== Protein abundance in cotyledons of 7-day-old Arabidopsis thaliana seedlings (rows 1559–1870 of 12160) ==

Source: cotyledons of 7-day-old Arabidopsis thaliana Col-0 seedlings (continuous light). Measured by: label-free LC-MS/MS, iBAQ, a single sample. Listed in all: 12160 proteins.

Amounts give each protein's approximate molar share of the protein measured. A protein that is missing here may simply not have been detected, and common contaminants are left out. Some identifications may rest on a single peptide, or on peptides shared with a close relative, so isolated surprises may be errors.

1559. At5g47840 (Adenylate kinase 2, chloroplastic) [Q9FIJ7] | 82 ppm
1560. CIP1 (COP1-interactive protein 1) [F4JZY1] | 82 ppm
1561. At4g10320 (Isoleucine--tRNA ligase, cytoplasmic) [F4JLM5] | 82 ppm
1562. NFS2 (Cysteine desulfurase 1, chloroplastic) [Q93WX6] | 82 ppm
1563. APG3 (Peptide chain release factor APG3, chloroplastic) [Q8RX79] | 82 ppm
1564. SMD3B (Small nuclear ribonucleoprotein SmD3b) [Q9LM92] | 82 ppm
1565. CPA (N-carbamoylputrescine amidase) [Q8VYF5] | 81 ppm
1566. HIR4 (Hypersensitive-induced response protein 4) [Q9FHM7] | 81 ppm
1567. SSL4 (Protein STRICTOSIDINE SYNTHASE-LIKE 4) [Q9SD07] | 81 ppm
1568. At4g22670 (FAM10 family protein At4g22670) [Q93YR3] | 81 ppm
1569. AT3G59870 | 81 ppm
1570. PLSP1 (Chloroplast processing peptidase) [Q8H0W1] | 81 ppm
1571. At5g19440 (NAD-dependent epimerase/dehydratase domain-containing protein) [AT5G19440] | 81 ppm
1572. ALDH10A9 (Aminoaldehyde dehydrogenase ALDH10A9, peroxisomal) [Q9STS1] | 81 ppm
1573. OBAP2A (Oil body-associated protein 2A) [Q941A4] | 81 ppm
1574. At3g57050 (Cystathionine beta-lyase, chloroplastic) [P53780] | 81 ppm
1575. AHA3 (ATPase 3, plasma membrane-type) [P20431] | 81 ppm
1576. APF2 (Aspartyl protease family protein 2) [Q9LNJ3] | 81 ppm
1577. OVA2 (Isoleucine--tRNA ligase, chloroplastic/mitochondrial) [Q8RXK8] | 81 ppm
1578. At1g22430 (Alcohol dehydrogenase-like 1) [Q9SK86] | 80 ppm
1579. At5g21060 (Homoserine dehydrogenase) [AT5G21060] | 80 ppm
1580. TIC22 (Protein TIC 22, chloroplastic) [Q9SZB2] | 80 ppm
1581. At3g57890 (TBCC domain-containing protein 1) [AT3G57890] | 80 ppm
1582. At5g26710 (Glutamate--tRNA ligase, cytoplasmic) [O82462] | 80 ppm
1583. MPC1 (Mitochondrial pyruvate carrier 1) [Q949R9] | 80 ppm
1584. FKBP15-2 (Peptidyl-prolyl cis-trans isomerase FKBP15-2) [Q38936] | 80 ppm
1585. GLPK (Glycerol kinase) [Q9M8L4] | 80 ppm
1586. AT3G56010 | 80 ppm
1587. At5g13980 (Probable alpha-mannosidase At5g13980) [Q8LPJ3] | 80 ppm
1588. PIP2-4 (Probable aquaporin PIP2-4) [Q9FF53] | 80 ppm
1589. AT1G70770 | 80 ppm
1590. At5g65840 (Thioredoxin superfamily protein) [AT5G65840] | 80 ppm
1591. SCPL24 (Serine carboxypeptidase 24) [Q9M099] | 80 ppm
1592. GUN4 (Tetrapyrrole-binding protein, chloroplastic) [Q9LX31] | 79 ppm
1593. TPR4 [AT1G04530] | 79 ppm
1594. CPK3 (Calcium-dependent protein kinase 3) [Q42479] | 79 ppm
1595. CCT5 (T-complex protein 1 subunit epsilon) [O04450] | 79 ppm
1596. SSL9 (Protein STRICTOSIDINE SYNTHASE-LIKE 9) [Q9M1J6] | 79 ppm
1597. HEMA1 (Glutamyl-tRNA reductase 1, chloroplastic) [P42804] | 79 ppm
1598. GAPC2 (Glyceraldehyde-3-phosphate dehydrogenase GAPC2, cytosolic) [Q9FX54] | 79 ppm
1599. SDF2 (Stromal cell-derived factor 2-like protein) [Q93ZE8] | 79 ppm
1600. SOUL-1 [AT2G37970] | 79 ppm
1601. PROC1 (Pyrroline-5-carboxylate reductase) [P54904] | 79 ppm
1602. At2g35810 (Ureidoglycolate hydrolase) [AT2G35810] | 79 ppm
1603. MAP65-1 (65-kDa microtubule-associated protein 1) [Q9FLP0] | 78 ppm
1604. MTACP2 (Acyl carrier protein 2, mitochondrial) [O80800] | 78 ppm
1605. DJA6 (Chaperone protein dnaJ A6, chloroplastic) [Q9SJZ7] | 78 ppm
1606. At1g10510 (Emb2004) [AT1G10510] | 78 ppm
1607. RPS21C (Small ribosomal subunit protein eS21y) [Q3E902] | 78 ppm
1608. At5g16400 (Thioredoxin F2, chloroplastic) [Q9XFH9] | 78 ppm
1609. At1g71840 (Transducin family protein / WD-40 repeat family protein) [AT1G71840] | 78 ppm
1610. NAD-ME1 (NAD-dependent malic enzyme 1, mitochondrial) [Q9SIU0] | 78 ppm
1611. MES10 (Methylesterase 10) [Q8S9K8] | 78 ppm
1612. VAMP721 (Vesicle-associated membrane protein 721) [Q9ZTW3] | 78 ppm
1613. At4g31340 (Uncharacterized protein At4g31340) [AT4G31340] | 78 ppm
1614. At1g77060 (Carboxyvinyl-carboxyphosphonate phosphorylmutase, chloroplastic) [O49290] | 78 ppm
1615. DSP4 (Phosphoglucan phosphatase DSP4, chloroplastic) [Q9FEB5] | 78 ppm
1616. APP1 (Aminopeptidase P1) [F4JQH3] | 78 ppm
1617. PFP-BETA1 (Pyrophosphate--fructose 6-phosphate 1-phosphotransferase subunit beta 1) [Q8W4M5] | 78 ppm
1618. ABCF1 (ABC transporter F family member 1) [Q9FJH6] | 78 ppm
1619. KAT5 (3-ketoacyl-CoA thiolase 5, peroxisomal) [Q570C8] | 78 ppm
1620. NEET (CDGSH iron-sulfur domain-containing protein NEET) [Q9FLI7] | 78 ppm
1621. ACX3 (Acyl-coenzyme A oxidase 3, peroxisomal) [P0CZ23] | 78 ppm
1622. PTAC5 (Protein disulfide isomerase pTAC5, chloroplastic) [A1A6M1] | 77 ppm
1623. MORF5 (Multiple organellar RNA editing factor 5, chloroplastic/mitochondrial) [Q9C7Y2] | 77 ppm
1624. CHL (Chloroplastic lipocalin) [Q9STS7] | 77 ppm
1625. At5g09550 (Guanosine nucleotide diphosphate dissociation inhibitor At5g09550) [Q9LXC0] | 77 ppm
1626. At5g17530 (phosphoglucomutase (alpha-D-glucose-1,6-bisphosphate-dependent)) [AT5G17530] | 77 ppm
1627. PDIL5-2 (Protein disulfide-isomerase 5-2) [Q94F09] | 77 ppm
1628. UBP13 (Ubiquitin C-terminal hydrolase 13) [Q84WU2] | 77 ppm
1629. LHCB4.3 (Chlorophyll a-b binding protein CP29.3, chloroplastic) [Q9S7W1] | 77 ppm
1630. AT5G60160 | 77 ppm
1631. CAT1 (Catalase-1) [Q96528] | 77 ppm
1632. UEV1D (Ubiquitin-conjugating enzyme E2 variant 1D) [Q9SVD7] | 77 ppm
1633. IF3-4 (Translation initiation factor IF3-4, chloroplastic) [Q94B52] | 77 ppm
1634. At2g33590 (CRL1) [AT2G33590] | 77 ppm
1635. At2g24580 (Probable sarcosine oxidase) [Q9SJA7] | 77 ppm
1636. COX2 (Cytochrome c oxidase subunit 2) [P93285] | 77 ppm
1637. SRC2 (Protein SRC2 homolog) [O04023] | 77 ppm
1638. MMT1 (Methionine S-methyltransferase) [Q9LTB2] | 77 ppm
1639. At2g32240 (At2g32240/F22D22.1) [AT2G32240] | 76 ppm
1640. PNSL2 (Photosynthetic NDH subunit of lumenal location 2, chloroplastic) [Q9XI73] | 76 ppm
1641. KPNB1 (Importin subunit beta-1) [Q9FJD4] | 76 ppm
1642. FKBP20-2 (Peptidyl-prolyl cis-trans isomerase FKBP20-2, chloroplastic) [Q0WRJ7] | 76 ppm
1643. UAH (Ureidoglycolate hydrolase) [Q8VXY9] | 76 ppm
1644. SSU2 (3-isopropylmalate dehydratase small subunit 2) [Q9ZW84] | 76 ppm
1645. SYNO (Asparagine--tRNA ligase, chloroplastic/mitochondrial) [O48593] | 76 ppm
1646. At5g45950 (GDSL esterase/lipase At5g45950) [Q9FJ41] | 76 ppm
1647. At1g41830 (AT1G41830 protein) [AT1G41830] | 76 ppm
1648. ENODL15 (Early nodulin-like protein 15) [Q9SZ51] | 76 ppm
1649. TIC100 (Protein TIC 100) [Q8LPR8] | 76 ppm
1650. CPP1 (Protein CHAPERONE-LIKE PROTEIN OF POR1, chloroplastic) [Q9FN50] | 76 ppm
1651. FC2 (Ferrochelatase-2, chloroplastic) [O04921] | 76 ppm
1652. GALAK (Galacturonokinase) [Q8VYG2] | 76 ppm
1653. IPMS1 (2-isopropylmalate synthase 1, chloroplastic) [Q9LPR4] | 75 ppm
1654. LSM2 (Sm-like protein LSM2) [Q1H595] | 75 ppm
1655. PK (Pyridoxal kinase) [Q8W1X2] | 75 ppm
1656. At2g29290 (Tropinone reductase homolog At2g29290) [Q9ZW13] | 75 ppm
1657. SEC23F (Protein transport protein SEC23 F) [Q8VXX0] | 75 ppm
1658. LIL3.1 (Light-harvesting complex-like protein 3 isotype 1, chloroplastic) [Q9SYX1] | 75 ppm
1659. GHS1 [AT3G27160] | 75 ppm
1660. FAD7 (sn-2 acyl-lipid omega-3 desaturase (ferredoxin), chloroplastic) [P46310] | 75 ppm
1661. At2g33210 (Chaperonin CPN60-like 1, mitochondrial) [Q8L7B5] | 75 ppm
1662. At1g55160 (WAS/WASL-interacting family protein) [AT1G55160] | 75 ppm
1663. At1g21440 (At1g21440) [AT1G21440] | 75 ppm
1664. SCPL8 (Serine carboxypeptidase-like 8) [Q8RUW5] | 75 ppm
1665. PPC1 (Phosphoenolpyruvate carboxylase 1) [Q9MAH0] | 75 ppm
1666. ALDH6B2 (Methylmalonate-semialdehyde dehydrogenase [acylating], mitochondrial) [Q0WM29] | 75 ppm
1667. PAL3 (Phenylalanine ammonia-lyase 3) [P45725] | 75 ppm
1668. At4g24930 (Thylakoid lumenal 17.9 kDa protein, chloroplastic) [Q9SW33] | 75 ppm
1669. CLMP1 (Protein CLMP1) [O48802] | 75 ppm
1670. P67 (Pentatricopeptide repeat-containing protein At4g16390, chloroplastic) [Q8GWE0] | 75 ppm
1671. RGGC (RGG repeats nuclear RNA binding protein C) [Q9LVT8] | 75 ppm
1672. GLB1 (Nitrogen regulatory protein P-II homolog) [Q9ZST4] | 75 ppm
1673. At1g76140 (Prolyl endopeptidase) [AT1G76140] | 75 ppm
1674. PFP-ALPHA2 (Pyrophosphate--fructose 6-phosphate 1-phosphotransferase subunit alpha 2) [Q9C9K3] | 74 ppm
1675. TWN2 (Valine--tRNA ligase, mitochondrial 1) [P93736] | 74 ppm
1676. MFP2 (Peroxisomal fatty acid beta-oxidation multifunctional protein MFP2) [Q9ZPI5] | 74 ppm
1677. GYRBM (DNA gyrase subunit B, mitochondrial) [Q94BZ7] | 74 ppm
1678. EXPA6 (Expansin-A6) [Q38865] | 74 ppm
1679. AT3G61820 | 74 ppm
1680. sks4 [AT4G22010] | 74 ppm
1681. PATL3 (Patellin-3) [Q56Z59] | 74 ppm
1682. RABA1C (Ras-related protein RABA1c) [Q9FK68] | 74 ppm
1683. At4g29480 ((thale cress) hypothetical protein) [AT4G29480] | 74 ppm
1684. RPS21B (Small ribosomal subunit protein eS21z) [Q9M337] | 74 ppm
1685. TIP2-2 (Probable aquaporin TIP2-2) [Q41975] | 74 ppm
1686. UGT72B1 (UDP-glycosyltransferase 72B1) [Q9M156] | 74 ppm
1687. HEXO3 (Beta-hexosaminidase 3) [Q8L7S6] | 74 ppm
1688. MRS2-11 (Magnesium transporter MRS2-11, chloroplastic) [Q058N4] | 74 ppm
1689. GRF2 (14-3-3-like protein GF14 omega) [Q01525] | 74 ppm
1690. OVA1 (Methionine--tRNA ligase, chloroplastic/mitochondrial) [Q9M2T9] | 73 ppm
1691. XK2 (Xylulose kinase 2) [Q949W8] | 73 ppm
1692. At2g18110 (Elongation factor 1-delta 2) [Q9SI20] | 73 ppm
1693. GAMMACA1 (Gamma carbonic anhydrase 1, mitochondrial) [Q9FWR5] | 73 ppm
1694. At3g51140 (DnaJ (DUF3353)) [AT3G51140] | 73 ppm
1695. PRA1B2 (PRA1 family protein B2) [Q9SIY7] | 73 ppm
1696. STR10 (Rhodanese-like domain-containing protein 10) [Q9SR92] | 73 ppm
1697. PAE11 (Pectin acetylesterase 11) [Q9FH82] | 73 ppm
1698. UBC4 (Ubiquitin-conjugating enzyme E2 4) [P42748] | 73 ppm
1699. MT-CYB (Cytochrome b) [P42792] | 73 ppm
1700. ACX1 (Peroxisomal acyl-coenzyme A oxidase 1) [O65202] | 73 ppm
1701. PIP1.4 (Probable aquaporin PIP1-4) [Q39196] | 72 ppm
1702. ACLB-1 (ATP-citrate synthase beta chain protein 1) [Q9C522] | 72 ppm
1703. KIN14A (Kinesin-like protein KIN-14A) [Q9LX99] | 72 ppm
1704. At1g76010 (Uncharacterized protein At1g76010) [AT1G76010] | 72 ppm
1705. AT5G08540 | 72 ppm
1706. RPL24B (Large ribosomal subunit protein eL24y) [P38666] | 72 ppm
1707. ASB2 (Anthranilate synthase beta subunit 2, chloroplastic) [Q9FJM5] | 72 ppm
1708. MES3 (Methylesterase 3) [O80477] | 72 ppm
1709. PKP3 (Plastidial pyruvate kinase 3, chloroplastic) [Q93Z53] | 72 ppm
1710. MAM1 (Methylthioalkylmalate synthase 1, chloroplastic) [Q9FG67] | 72 ppm
1711. CYP97B3 (Cytochrome P450 97B3, chloroplastic) [O23365] | 72 ppm
1712. RPN12A (26S proteasome non-ATPase regulatory subunit 8 homolog A) [Q9SGW3] | 72 ppm
1713. PAA1 (Proteasome subunit alpha type-6-A) [O81146] | 72 ppm
1714. PDIL2-3 (Protein disulfide-isomerase 2-3) [O48773] | 72 ppm
1715. At2g20760 (Clathrin light chain 1) [Q9SKU1] | 72 ppm
1716. XYLA (Xylose isomerase) [Q9FKK7] | 71 ppm
1717. DHAR2 (Glutathione S-transferase DHAR2) [Q9FRL8] | 71 ppm
1718. SOT18 (Cytosolic sulfotransferase 18) [Q9C9C9] | 71 ppm
1719. 4CLL7 (4-coumarate--CoA ligase-like 7) [Q9M0X9] | 71 ppm
1720. AT1G29250 | 71 ppm
1721. PCS1 (Glutathione gamma-glutamylcysteinyltransferase 1) [Q9S7Z3] | 71 ppm
1722. PPOX2 (Protoporphyrinogen oxidase 2, chloroplastic/mitochondrial) [Q8S9J1] | 71 ppm
1723. CLPC2 (Chaperone protein ClpC2, chloroplastic) [Q9SXJ7] | 71 ppm
1724. At3g56460 (Enoyl reductase (ER) domain-containing protein) [AT3G56460] | 71 ppm
1725. RHON1 (Rho-N domain-containing protein 1, chloroplastic) [Q94K75] | 71 ppm
1726. At2g37240 (Thioredoxin-like protein AAED1, chloroplastic) [Q9ZUU2] | 71 ppm
1727. NUCL1 (Nucleolin 1) [Q9FVQ1] | 71 ppm
1728. ATAB2 (Protein TAB2 homolog, chloroplastic) [Q9SFB3] | 71 ppm
1729. At5g57330 (glucose-6-phosphate 1-epimerase) [AT5G57330] | 71 ppm
1730. PUR2 (Phosphoribosylamine--glycine ligase, chloroplastic) [P52420] | 71 ppm
1731. HSP90-6 (Heat shock protein 90-6, mitochondrial) [F4JFN3] | 71 ppm
1732. At2g30170 (Probable protein phosphatase 2C 26) [O64730] | 71 ppm
1733. TGG3 (Putative myrosinase 3) [Q3E8E5] | 71 ppm
1734. FYPP3 (Phytochrome-associated serine/threonine-protein phosphatase 3) [Q9LHE7] | 71 ppm
1735. At1g15730 (At1g15730/F7H2_7) [AT1G15730] | 70 ppm
1736. RPS25B (Small ribosomal subunit protein eS25y) [Q9SIK2] | 70 ppm
1737. SEC31B (Protein transport protein SEC31 homolog B) [Q8L611] | 70 ppm
1738. AARE (Acylamino-acid-releasing enzyme) [Q84LM4] | 70 ppm
1739. At3g22850 ((thale cress) hypothetical protein) [AT3G22850] | 70 ppm
1740. At1g74640 (Alpha/beta-Hydrolases superfamily protein) [AT1G74640] | 70 ppm
1741. At4g09620 (Uncharacterized protein At4g09620) [AT4G09620] | 70 ppm
1742. SYP22 (Syntaxin-22) [P93654] | 70 ppm
1743. OXP1 (5-oxoprolinase 1) [Q9FIZ7] | 70 ppm
1744. At4g13360 (3-hydroxyisobutyryl-CoA hydrolase-like protein 3, mitochondrial) [Q9T0K7] | 70 ppm
1745. TSN2 (Ribonuclease TUDOR 2) [Q9FLT0] | 70 ppm
1746. FAH (Fumarylacetoacetase) [Q8RW90] | 70 ppm
1747. ISS1 (Aromatic aminotransferase ISS1) [Q9C969] | 70 ppm
1748. At2g25970 (K Homology domain-containing protein) [AT2G25970] | 70 ppm
1749. CML13 (Probable calcium-binding protein CML13) [Q94AZ4] | 70 ppm
1750. GLY3 (Persulfide dioxygenase ETHE1 homolog, mitochondrial) [Q9C8L4] | 69 ppm
1751. AT3G47090 | 69 ppm
1752. PPI1 (Proton pump-interactor 1) [O23144] | 69 ppm
1753. PATL4 (Patellin-4) [Q94C59] | 69 ppm
1754. HISN2 (Histidine biosynthesis bifunctional protein hisIE, chloroplastic) [O82768] | 69 ppm
1755. At4g33760 (Aspartate--tRNA ligase, chloroplastic/mitochondrial) [F4JJT9] | 69 ppm
1756. ASPG1 (Protein ASPARTIC PROTEASE IN GUARD CELL 1) [Q9LS40] | 69 ppm
1757. RPN3A (26S proteasome non-ATPase regulatory subunit 3 homolog A) [Q9LNU4] | 69 ppm
1758. LSM3B (Sm-like protein LSM3B) [Q9C6K5] | 69 ppm
1759. KDSA1 (2-dehydro-3-deoxyphosphooctonate aldolase 1) [Q9AV97] | 69 ppm
1760. PTP1 (Protein-tyrosine-phosphatase PTP1) [O82656] | 69 ppm
1761. AT5G13420 | 69 ppm
1762. PNSL3 (Photosynthetic NDH subunit of lumenal location 3, chloroplastic) [Q9SGH4] | 69 ppm
1763. TMN12 (Transmembrane 9 superfamily member 12) [F4JRE0] | 69 ppm
1764. AT1G48860 | 69 ppm
1765. DRP2B (Dynamin-2B) [Q9LQ55] | 69 ppm
1766. UVR8 (Ultraviolet-B receptor UVR8) [Q9FN03] | 69 ppm
1767. At1g06650 (1-aminocyclopropane-1-carboxylate oxidase homolog 3) [Q8H1S4] | 68 ppm
1768. LSMT-L ([Fructose-bisphosphate aldolase]-lysine N-methyltransferase, chloroplastic) [Q9XI84] | 68 ppm
1769. FAP3 (Fatty-acid-binding protein 3, chloroplastic) [Q9C8L2] | 68 ppm
1770. PXM16 (Insulin-degrading enzyme-like 1, peroxisomal) [O22941] | 68 ppm
1771. AGT2 (Alanine--glyoxylate aminotransferase 2 homolog 1, mitochondrial) [Q940M2] | 68 ppm
1772. PPD2 (PsbP domain-containing protein 2, chloroplastic) [Q8VY52] | 68 ppm
1773. PHB2 (Prohibitin-2, mitochondrial) [Q9ZNT7] | 68 ppm
1774. EMB2768 (Tyrosine--tRNA ligase, chloroplastic/mitochondrial) [Q9M876] | 68 ppm
1775. At3g56130 (Lipoyl-binding domain-containing protein) [AT3G56130] | 68 ppm
1776. rps18 (Small ribosomal subunit protein bS18c) [P56807] | 68 ppm
1777. At1g78915 (At1g78915) [AT1G78915] | 68 ppm
1778. At3g02760 (Histidine--tRNA ligase, cytoplasmic) [F4IYF8] | 68 ppm
1779. BXL1 (Beta-D-xylosidase 1) [Q9FGY1] | 68 ppm
1780. At2g35830 (AT2G35830 protein) [AT2G35830] | 68 ppm
1781. 4CL1 (4-coumarate--CoA ligase 1) [Q42524] | 67 ppm
1782. At2g46540 (At2g46540/F11C10.23) [AT2G46540] | 67 ppm
1783. At5g52780 (Uncharacterized protein PAM68-like) [Q9LTD9] | 67 ppm
1784. ACS (Acetyl-coenzyme A synthetase, chloroplastic/glyoxysomal) [B9DGD6] | 67 ppm
1785. CSN5A (COP9 signalosome complex subunit 5a) [Q8LAZ7] | 67 ppm
1786. DEGP5 (Protease Do-like 5, chloroplastic) [Q9SEL7] | 67 ppm
1787. PHOT2 (Phototropin-2) [P93025] | 67 ppm
1788. UMK3 (UMP-CMP kinase 3) [O04905] | 67 ppm
1789. VSR4 (Vacuolar-sorting receptor 4) [Q56ZQ3] | 67 ppm
1790. RD21B (Probable cysteine protease RD21B) [Q9FMH8] | 67 ppm
1791. CAS1 (Cycloartenol synthase) [P38605] | 67 ppm
1792. ARF3 (ADP-ribosylation factor 3) [P40940] | 66 ppm
1793. ALY2 (THO complex subunit 4B) [Q8L719] | 66 ppm
1794. PIP (Proline iminopeptidase) [P93732] | 66 ppm
1795. At3g23300 (Probable methyltransferase PMT1) [Q8H118] | 66 ppm
1796. AATP1 (ADP,ATP carrier protein 1, chloroplastic) [Q39002] | 66 ppm
1797. ECI3 (Enoyl-CoA delta isomerase 3) [O23300] | 66 ppm
1798. TOM40-1 (Mitochondrial import receptor subunit TOM40-1) [Q9LHE5] | 66 ppm
1799. FRO1 (NADH dehydrogenase [ubiquinone] iron-sulfur protein 4, mitochondrial) [Q9FJW4] | 66 ppm
1800. GGCT2;3 (Gamma-glutamylcyclotransferase 2-3) [Q84QC1] | 66 ppm
1801. FLAP1 (FLUCTUATING-LIGHT-ACCLIMATION protein 1, chloroplastic) [Q8RWI0] | 66 ppm
1802. CATHB2 (Cathepsin B-like protease 2) [Q93VC9] | 66 ppm
1803. SPPA (Serine protease SPPA, chloroplastic) [Q9C9C0] | 66 ppm
1804. NAP1;1 (Nucleosome assembly protein 1;1) [Q9SZI2] | 66 ppm
1805. ADNT1 (Mitochondrial adenine nucleotide transporter ADNT1) [O04619] | 66 ppm
1806. UCH3 (Ubiquitin carboxyl-terminal hydrolase 3) [Q8GWE1] | 66 ppm
1807. At3g07470 (DUF538 family protein) [AT3G07470] | 66 ppm
1808. WPP2 (WPP domain-containing protein 2) [Q9C500] | 66 ppm
1809. At2g27290 (At2g27290) [AT2G27290] | 66 ppm
1810. RGGB (RGG repeats nuclear RNA binding protein B) [O23593] | 66 ppm
1811. CHI1 (Chalcone--flavanone isomerase 1) [P41088] | 66 ppm
1812. PGPS2 (CDP-diacylglycerol--glycerol-3-phosphate 3-phosphatidyltransferase 2) [Q9M2W3] | 66 ppm
1813. At1g15320 (Seed dormancy control protein) [AT1G15320] | 65 ppm
1814. SKL2 (Probable inactive shikimate kinase like 2, chloroplastic) [O82290] | 65 ppm
1815. COX15 (Heme A synthase COX15) [Q9FKT8] | 65 ppm
1816. RBP45A (Polyadenylate-binding protein RBP45A) [Q9FPJ8] | 65 ppm
1817. PHB1 (Prohibitin-1, mitochondrial) [O49460] | 65 ppm
1818. OVA7 (Serine--tRNA ligase, chloroplastic/mitochondrial) [Q8RWT8] | 65 ppm
1819. PRP19B (Pre-mRNA-processing factor 19 homolog 2) [O22785] | 65 ppm
1820. At3g12050 (Uncharacterized protein At3g12050) [AT3G12050] | 65 ppm
1821. CWINV1 (Beta-fructofuranosidase, insoluble isoenzyme CWINV1) [Q43866] | 65 ppm
1822. PHOT1 (Phototropin-1) [O48963] | 65 ppm
1823. At2g44310 ((thale cress) hypothetical protein) [AT2G44310] | 65 ppm
1824. NSF (Vesicle-fusing ATPase) [Q9M0Y8] | 65 ppm
1825. At5g04830 ((thale cress) hypothetical protein) [AT5G04830] | 65 ppm
1826. RD19A (Cysteine protease RD19A) [P43296] | 65 ppm
1827. At1g52730 (Serine-threonine kinase receptor-associated protein) [AT1G52730] | 64 ppm
1828. UGT74C1 (UDP-glycosyltransferase 74C1) [Q9SKC1] | 64 ppm
1829. At1g62640 (Beta-ketoacyl-[acyl-carrier-protein] synthase III, chloroplastic) [P49243] | 64 ppm
1830. XTH6 (Probable xyloglucan endotransglucosylase/hydrolase protein 6) [Q8LF99] | 64 ppm
1831. APT3 (Adenine phosphoribosyltransferase 3) [Q9SUW2] | 64 ppm
1832. CCR1 (Cinnamoyl-CoA reductase 1) [Q9S9N9] | 64 ppm
1833. At2g20920 ((thale cress) hypothetical protein) [AT2G20920] | 64 ppm
1834. RNJ (Ribonuclease J) [Q84W56] | 64 ppm
1835. CYP83B1 (Cytochrome P450 83B1) [O65782] | 64 ppm
1836. CAD5 (Cinnamyl alcohol dehydrogenase 5) [O49482] | 64 ppm
1837. NSP5 (Thiohydroximate-O-sulfate sulfur/sulfate-lyase (nitrile-forming) NSP5) [Q93XW5] | 64 ppm
1838. LTL1 (GDSL esterase/lipase LTL1) [Q9M8Y5] | 64 ppm
1839. RABG3A (Ras-related protein RABG3a) [Q948K8] | 64 ppm
1840. BAM2 (Beta-amylase 2, chloroplastic) [O65258] | 64 ppm
1841. At5g38830 (Cysteine--tRNA ligase 2, cytoplasmic) [B3LFA4] | 64 ppm
1842. RPS31 (Small ribosomal subunit protein bTHXc) [O80439] | 64 ppm
1843. LSF2 (Phosphoglucan phosphatase LSF2, chloroplastic) [Q9SRK5] | 64 ppm
1844. SCPL49 (Serine carboxypeptidase-like 49) [P32826] | 64 ppm
1845. At1g26850 (Probable methyltransferase PMT2) [B9DFI7] | 63 ppm
1846. UBP6 (Ubiquitin carboxyl-terminal hydrolase 6) [Q949Y0] | 63 ppm
1847. GDH2 (Glutamate dehydrogenase 2) [Q38946] | 63 ppm
1848. At5g44720 ((thale cress) hypothetical protein) [AT5G44720] | 63 ppm
1849. At1g65820 (Glutathione S-transferase 3, mitochondrial) [AT1G65820] | 63 ppm
1850. SS3 (Starch synthase 3, chloroplastic/amyloplastic) [F4IAG2] | 63 ppm
1851. ABC1K8 (Protein ACTIVITY OF BC1 COMPLEX KINASE 8, chloroplastic) [Q93Y08] | 63 ppm
1852. At1g65230 (Transmembrane protein, putative (DUF2358)) [AT1G65230] | 63 ppm
1853. FLN2 (Fructokinase-like 2, chloroplastic) [F4I0K2] | 63 ppm
1854. At5g59540 (1-aminocyclopropane-1-carboxylate oxidase homolog 12) [Q9LTH7] | 63 ppm
1855. At1g60990 (Putative transferase At1g60990, chloroplastic) [Q681Y3] | 63 ppm
1856. RPL35B (Large ribosomal subunit protein uL29y) [O80626] | 63 ppm
1857. At1g33810 (Uncharacterized protein) [AT1G33810] | 63 ppm
1858. ACA4 (Calcium-transporting ATPase 4, plasma membrane-type) [O22218] | 63 ppm
1859. FMT (Clustered mitochondria protein) [F4J5S1] | 63 ppm
1860. SPS4 (Sucrose-phosphate synthase 4) [F4JLK2] | 63 ppm
1861. FSD2 (Superoxide dismutase [Fe] 2, chloroplastic) [Q9LU64] | 63 ppm
1862. CLPR1 (ATP-dependent Clp protease proteolytic subunit-related protein 1, chloroplastic) [Q9XJ35] | 63 ppm
1863. PLC2 (Phosphoinositide phospholipase C 2) [Q39033] | 63 ppm
1864. DRT102 (DNA damage-repair/toleration protein DRT102) [Q05212] | 63 ppm
1865. TMN3 (Transmembrane 9 superfamily member 3) [Q9ZPS7] | 63 ppm
1866. ABCB28 (ABC transporter B family member 28) [Q8LPQ6] | 63 ppm
1867. At3g07680 (Transmembrane emp24 domain-containing protein p24beta2) [Q9S7M9] | 63 ppm
1868. EMB2369 (Leucine--tRNA ligase, chloroplastic/mitochondrial) [Q9XEA0] | 62 ppm
1869. ECI2 (Enoyl-CoA delta isomerase 2, peroxisomal) [O23299] | 62 ppm
1870. At4g38690 ((thale cress) hypothetical protein) [AT4G38690] | 62 ppm